# Metabolites detected in mouse liver by negative-mode reverse-phase LC-MS

Livers were collected from male C57BL/6J mice fed either standard chow or a 60%-fat diet, some of the high-fat-fed mice also doing eight weeks of combined treadmill running and weighted ladder climbing. All mice were fasted for a day before tissue collection. Liver extracts were profiled by untargeted reverse-phase liquid chromatography–mass spectrometry in negative ion mode. This list pools the compounds named across all diet and exercise groups.

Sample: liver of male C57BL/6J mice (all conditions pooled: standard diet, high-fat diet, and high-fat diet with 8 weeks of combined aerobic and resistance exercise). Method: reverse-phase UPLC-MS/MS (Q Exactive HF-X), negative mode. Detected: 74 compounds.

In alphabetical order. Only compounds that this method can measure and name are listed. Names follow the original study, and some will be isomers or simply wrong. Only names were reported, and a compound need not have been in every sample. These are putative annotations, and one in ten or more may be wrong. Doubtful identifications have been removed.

14,15-DiHETrE; 15-HETE; 3-Methyl-2-oxovaleric acid; 4-Hydroxyproline; 5-Hydroxyindoleacetic acid; 9,10-DiHOME; Adenine; ADP; Allantoin; AMP; CAR 12:0; Cholesterol sulfate; Citric acid.
CMP; EPA; FA 20:2; FA 20:3; FA 22:5; FAD; Fructose; Glu-Leu; Glu-Phe; Glucose; Glutamic acid; Glutaric acid; Glyceric acid.
Inosine; Isobutyrylglycine; Isocitric acid; Isovalerylglycine; Kynurenic acid; LPC 16:0; LPC 18:1; LPE 16:0; LPE 18:2; LPE 22:6; Malic acid; Methionine; Methylmalonic acid.
Methylsuccinic acid; Myristoleic acid; N-Acetylglucosamine 1-phosphate; N-Acetylglucosamine 6-phosphate; N-Acetylleucine; N-Acetylneuraminic acid; N-Acetylphenylalanine; Ornithine; p-Cresol sulfate; PC 16:0_20:4; PC 16:0_22:6; PC 18:1_18:1; PE 18:0_18:2.
PE 18:0_20:4; PE 18:0_22:6; Pentadecanoic acid; PG 16:0_18:1; Phenylacetylglycine; Phosphate; Phosphoenolpyruvic acid; PI 16:0_18:1; Pimelic acid; PS 18:0_20:4; Pyridoxal 5'-phosphate; Pyroglutamic acid; Pyruvic acid.
Sebacic acid; Suberic acid; Succinic acid; Taurochenodeoxycholic acid; Tauroursodeoxycholic acid; Thymine; UDP-glucose; UMP; Urocanic acid.

The list covers core energy metabolism, including glycolytic and citric acid cycle intermediates such as phosphoenolpyruvate, pyruvate, citrate, isocitrate, succinate and malate, along with nucleotides and the sugar-nucleotide UDP-glucose. Taurine-conjugated bile acids and short-chain acylglycines reflect the liver's roles in bile synthesis and fatty acid and amino acid catabolism. Oxidized fatty acids such as 15-HETE, 9,10-DiHOME and 14,15-DiHETrE were also detected.